# PC 20:0_20:4

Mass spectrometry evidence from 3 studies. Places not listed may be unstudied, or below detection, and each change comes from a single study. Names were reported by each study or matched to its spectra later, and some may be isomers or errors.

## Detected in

* blood plasma (Homo sapiens)	1 study
* breast cancer cell lines (Homo sapiens)	1 study
* liver (Mus musculus)	1 study